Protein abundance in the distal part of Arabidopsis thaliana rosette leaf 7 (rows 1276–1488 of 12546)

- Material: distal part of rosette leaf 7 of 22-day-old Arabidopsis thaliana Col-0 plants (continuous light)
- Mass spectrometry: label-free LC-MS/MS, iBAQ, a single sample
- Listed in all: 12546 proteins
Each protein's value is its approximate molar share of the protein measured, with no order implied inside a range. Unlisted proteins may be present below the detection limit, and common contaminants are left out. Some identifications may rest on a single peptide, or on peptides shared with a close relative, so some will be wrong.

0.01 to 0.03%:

| gene | description |
| --- | --- |
| ABCE2 | ABC transporter E family member 2 |
| ABCI8 | Iron-sulfur cluster assembly SufBD family protein ABCI8, chloroplastic |
| ACX4 | Acyl-coenzyme A oxidase 4, peroxisomal |
| AHASS1 | Acetolactate synthase small subunit 1, chloroplastic |
| AKHSDH1 | Bifunctional aspartokinase/homoserine dehydrogenase 1, chloroplastic |
| ALEU | Thiol protease aleurain |
| AMI1 | Amidase 1 |
| APF2 | Aspartyl protease family protein 2 |
| APR2 | 5'-adenylylsulfate reductase 2, chloroplastic |
| APY5 | Probable apyrase 5 |
| ARD3 | Acireductone dioxygenase 3 |
| At1g58270 | Expressed protein |
| At1g66100 | Probable thionin-2.4 |
| At1g74260 | Probable phosphoribosylformylglycinamidine synthase, chloroplastic/mitochondrial |
| At1g75680 | Endoglucanase 10 |
| AT2G04039 |  |
| At2g20690 | Riboflavin synthase |
| At2g20760 | Clathrin light chain 1 |
| At2g24420 | AT2G24420 protein |
| At2g25830 | Probable transcriptional regulatory protein At2g25830 |
| At2g31390 | Probable fructokinase-1 |
| At2g40290 | Eukaryotic translation initiation factor 2 subunit alpha homolog |
| At2g45990 | Ribosomal RNA small subunit methyltransferase G |
| At3g05900 | Uncharacterized protein |
| At3g07470 | DUF538 family protein |
| AT3G07480 |  |
| At3g12260 | NADH dehydrogenase [ubiquinone] 1 alpha subcomplex subunit 6 |
| At3g16850 | Pectin lyase-like superfamily protein |
| AT3G23570 |  |
| AT3G48720 |  |
| At3g57050 | Cystathionine beta-lyase, chloroplastic |
| At4g05400 | At4g05400 |
| At4g11175 | Translation initiation factor IF-1, chloroplastic |
| At4g13360 | 3-hydroxyisobutyryl-CoA hydrolase-like protein 3, mitochondrial |
| At4g17560 | Large ribosomal subunit protein bL19cz |
| At4g21105 | Cytochrome-c oxidase/ electron carrier |
| At4g21620 | (thale cress) hypothetical protein |
| At4g25900 | glucose-6-phosphate 1-epimerase |
| At4g36195 | Prolyl carboxypeptidase like protein |
| AT5G08060 |  |
| At5g13980 | Probable alpha-mannosidase At5g13980 |
| At5g16450 | Putative 4-hydroxy-4-methyl-2-oxoglutarate aldolase 2 |
| At5g35170 | Adenylate kinase 5, chloroplastic |
| At5g45950 | GDSL esterase/lipase At5g45950 |
| At5g47840 | Adenylate kinase 2, chloroplastic |
| At5g66420 | AT5g66420/K1F13_7 |
| BETAB-AD | Beta-adaptin-like protein B |
| BRL1 | Serine/threonine-protein kinase BRI1-like 1 |
| CBSX2 | CBS domain-containing protein CBSX2, chloroplastic |
| CEQORH | Chloroplast envelope quinone oxidoreductase homolog |
| CHL | Chloroplastic lipocalin |
| CJD1 | Protein CHLOROPLAST J-LIKE DOMAIN 1, chloroplastic |
| CLB | Calcium-dependent lipid-binding protein |
| CLPR1 | ATP-dependent Clp protease proteolytic subunit-related protein 1, chloroplastic |
| CML27 | Probable calcium-binding protein CML27 |
| COX5B-1 | Cytochrome c oxidase subunit 5b-1, mitochondrial |
| CRRSP38 | Cysteine-rich repeat secretory protein 38 |
| CURT1C | Protein CURVATURE THYLAKOID 1C, chloroplastic |
| CXE12 | Probable carboxylesterase 12 |
| CYP19-4 | Peptidyl-prolyl cis-trans isomerase CYP19-4 |
| CYP26-2 | Peptidyl-prolyl cis-trans isomerase CYP26-2, chloroplastic |
| CYP28 | Peptidyl-prolyl cis-trans isomerase CYP28, chloroplastic |
| CYP73A5 | Trans-cinnamate 4-monooxygenase |
| DAPB1 | 4-hydroxy-tetrahydrodipicolinate reductase 1, chloroplastic |
| DEGP8 | Protease Do-like 8, chloroplastic |
| DJ1D | Protein DJ-1 homolog D |
| EMB1027 | Arginine--tRNA ligase, chloroplastic/mitochondrial |
| EMB2761 | Threonine--tRNA ligase, chloroplastic/mitochondrial 2 |
| ENODL15 | Early nodulin-like protein 15 |
| ENODL17 | Early nodulin-like protein 17 |
| ERF1-2 | Eukaryotic peptide chain release factor subunit 1-2 |
| FLA9 | Fasciclin-like arabinogalactan protein 9 |
| FTSZ1 | Cell division protein FtsZ homolog 1, chloroplastic |
| FTSZ2-1 | Cell division protein FtsZ homolog 2-1, chloroplastic |
| GLB1 | Nitrogen regulatory protein P-II homolog |
| GLL23 | Inactive GDSL esterase/lipase-like protein 23 |
| GLUTRBP | Glutamyl-tRNA reductase-binding protein, chloroplastic |
| GLY3 | Persulfide dioxygenase ETHE1 homolog, mitochondrial |
| GLYR2 | Glyoxylate/succinic semialdehyde reductase 2, chloroplastic |
| GWD3 | Phosphoglucan, water dikinase, chloroplastic |
| GYRBM | DNA gyrase subunit B, mitochondrial |
| HIPL2 | HIPL2 protein |
| HSK | Homoserine kinase |
| IPMS2 | 2-isopropylmalate synthase 2, chloroplastic |
| IPS1 | Inositol-3-phosphate synthase isozyme 1 |
| ISS1 | Aromatic aminotransferase ISS1 |
| LTA3 | Dihydrolipoyllysine-residue acetyltransferase component 1 of pyruvate dehydrogenase complex, mitochondrial |
| LTL1 | GDSL esterase/lipase LTL1 |
| LYM1 | LysM domain-containing GPI-anchored protein 1 |
| MLP28 | MLP-like protein 28 |
| MSBP1 | Membrane steroid-binding protein 1 |
| NAD-ME1 | NAD-dependent malic enzyme 1, mitochondrial |
| NAD9 | NADH dehydrogenase [ubiquinone] iron-sulfur protein 3 |
| NAGK | Acetylglutamate kinase, chloroplastic |
| ndhJ | NAD(P)H-quinone oxidoreductase subunit J, chloroplastic |
| ndhS | NAD(P)H-quinone oxidoreductase subunit S, chloroplastic |
| NIFU1 | NifU-like protein 1, chloroplastic |
| NOP56 |  |
| OOP | Organellar oligopeptidase A, chloroplastic/mitochondrial |
| OTC | Ornithine transcarbamylase, chloroplastic |
| OVA3 | Glutamate--tRNA ligase, chloroplastic/mitochondrial |
| OVA6 | Proline--tRNA ligase, chloroplastic/mitochondrial |
| P5CSB | Delta-1-pyrroline-5-carboxylate synthase B |
| PAE11 | Pectin acetylesterase 11 |
| PATL4 | Patellin-4 |
| PBD1 | Proteasome subunit beta type-2-A |
| PDC2 | Pyruvate decarboxylase 2 |
| PDF1B | Peptide deformylase 1B, chloroplastic/mitochondrial |
| PDF2.2 | Defensin-like protein 2 |
| PDIL2-3 | Protein disulfide-isomerase 2-3 |
| PDS | 15-cis-phytoene desaturase, chloroplastic/chromoplastic |
| PDX2 | Probable pyridoxal 5'-phosphate synthase subunit PDX2 |
| PER42 | Peroxidase 42 |
| PFP-ALPHA1 | Pyrophosphate--fructose 6-phosphate 1-phosphotransferase subunit alpha 1 |
| PFP-BETA1 | Pyrophosphate--fructose 6-phosphate 1-phosphotransferase subunit beta 1 |
| PIP1.4 | Probable aquaporin PIP1-4 |
| PTP1 | Protein-tyrosine-phosphatase PTP1 |
| PYL1 | Abscisic acid receptor PYL1 |
| RABA1C | Ras-related protein RABA1c |
| RBG5 | Glycine-rich RNA-binding protein 5, mitochondrial |
| REC1 | Protein REDUCED CHLOROPLAST COVERAGE 1 |
| RPL13D | Large ribosomal subunit protein eL13x |
| RPL18B | Large ribosomal subunit protein eL18y |
| RPL27C | Large ribosomal subunit protein eL27x |
| RPL35AC | Large ribosomal subunit protein eL33y |
| RPL35B | Large ribosomal subunit protein uL29y |
| RPN2A | 26S proteasome non-ATPase regulatory subunit 1 homolog A |
| rpoA | DNA-directed RNA polymerase subunit alpha |
| RPP2B | Large ribosomal subunit protein P2y |
| rps14 | Small ribosomal subunit protein uS14c |
| RPS29A | Small ribosomal subunit protein uS14z/uS14y/uS14x |
| RPT2A | 26S proteasome regulatory subunit 4 homolog A |
| SBE2.2 | 1,4-alpha-glucan-branching enzyme 2-2, chloroplastic/amyloplastic |
| SCP2 | Sterol carrier protein 2 |
| SDF2 | Stromal cell-derived factor 2-like protein |
| SDH6 | Succinate dehydrogenase subunit 6, mitochondrial |
| SDR1 | (+)-neomenthol dehydrogenase |
| SDRA | Short-chain dehydrogenase/reductase SDRA |
| SMT1 | Cycloartenol-C-24-methyltransferase |
| SOQ1 | Protein SUPPRESSOR OF QUENCHING 1, chloroplastic |
| SPP | Stromal processing peptidase, chloroplastic |
| TIF4A-2 | Eukaryotic initiation factor 4A-2 |
| TL20.3 | Thylakoid lumenal protein TL20.3, chloroplastic |
| TMN12 | Transmembrane 9 superfamily member 12 |
| TMN3 | Transmembrane 9 superfamily member 3 |
| TOC159 | Translocase of chloroplast 159, chloroplastic |
| TPLATE | Protein TPLATE |
| UBC2 | Ubiquitin-conjugating enzyme E2 2 |
| UBP1C | Oligouridylate-binding protein 1C |
| VAMP721 | Vesicle-associated membrane protein 721 |
| VDAC4 | Mitochondrial outer membrane protein porin 4 |
| VLN2 | Villin-2 |
| VSR4 | Vacuolar-sorting receptor 4 |
| VTC4 | Inositol-phosphate phosphatase |

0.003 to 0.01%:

| id | name |
| --- | --- |
| ABCF1 | ABC transporter F family member 1 |
| AGAL1 | Alpha-galactosidase 1 |
| APK1 | Adenylyl-sulfate kinase 1, chloroplastic |
| AT1G29250 |  |
| At1g72550 | Phenylalanine--tRNA ligase beta subunit, cytoplasmic |
| At2g21960 | Expressed protein |
| At2g44310 | (thale cress) hypothetical protein |
| At3g17930 | DAC |
| At3g29185 | Uncharacterized protein At3g29185 |
| At3g56130 | Lipoyl-binding domain-containing protein |
| At4g18030 | Probable methyltransferase PMT14 |
| At4g21580 | Enoyl reductase (ER) domain-containing protein |
| At5g02940 | Putative ion channel POLLUX-like 1 |
| At5g16400 | Thioredoxin F2, chloroplastic |
| At5g19440 | NAD-dependent epimerase/dehydratase domain-containing protein |
| At5g24690 | Uncharacterized protein At5g24690 |
| AT5G25757 |  |
| AT5G41970 |  |
| AT5G42070 |  |
| At5g48220 | indole-3-glycerol-phosphate synthase |
| At5g48790 | LOW PSII ACCUMULATION protein (DUF1995) |
| At5g52070 | Agenet domain-containing protein |
| AT5G59613 |  |
| AT5G60160 |  |
| At5g63680 | Pyruvate kinase |
| ATP4 | ATP synthase protein MI25 |
| BGLU26 | Beta-glucosidase 26, peroxisomal |
| CIB22 | NADH dehydrogenase [ubiquinone] 1 beta subcomplex subunit 9 |
| CPFTSY | Cell division protein FtsY homolog, chloroplastic |
| DAAT | D-amino-acid transaminase, chloroplastic |
| ECI2 | Enoyl-CoA delta isomerase 2, peroxisomal |
| EIF(ISO)4G1 | Eukaryotic translation initiation factor isoform 4G-1 |
| EIF4A3 | Eukaryotic initiation factor 4A-III homolog |
| ENODL14 | Early nodulin-like protein 14 |
| FAP3 | Fatty-acid-binding protein 3, chloroplastic |
| FKBP19 | Peptidyl-prolyl cis-trans isomerase FKBP19, chloroplastic |
| GSL-OH | Probable 2-oxoacid dependent dioxygenase |
| HISN4 | Imidazole glycerol phosphate synthase hisHF, chloroplastic |
| KDSA1 | 2-dehydro-3-deoxyphosphooctonate aldolase 1 |
| MENB | 1,4-dihydroxy-2-naphthoyl-CoA synthase, peroxisomal |
| NAA15 | N-terminal acetyltransferase A complex auxiliary subunit NAA15 |
| ndhF | NAD(P)H-quinone oxidoreductase subunit 5, chloroplastic |
| NUDT7 | Nudix hydrolase 7 |
| PAP1 | Probable plastid-lipid-associated protein 1, chloroplastic |
| PPD4 | PsbP domain-containing protein 4, chloroplastic |
| PPH1 | Protein phosphatase 2C 57 |
| PRS4 | Ribose-phosphate pyrophosphokinase 4 |
| PURA1 | Transcription factor Pur-alpha 1 |
| RAD52-2 | DNA repair RAD52-like protein 2, chloroplastic |
| RPN7 | 26S proteasome non-ATPase regulatory subunit 6 homolog |
| RPP1B | Large ribosomal subunit protein P1z |
| SUFE1 | SufE-like protein 1, chloroplastic/mitochondrial |
| SYNO | Asparagine--tRNA ligase, chloroplastic/mitochondrial |
| TGD5 | Protein TRIGALACTOSYLDIACYLGLYCEROL 5, chloroplastic |
| TIF3H1 | Eukaryotic translation initiation factor 3 subunit H |
| TPR4 |  |
| UEV1D | Ubiquitin-conjugating enzyme E2 variant 1D |
| UROS | Uroporphyrinogen-III synthase, chloroplastic |
| VEP1 | 3-oxo-Delta(4,5)-steroid 5-beta-reductase |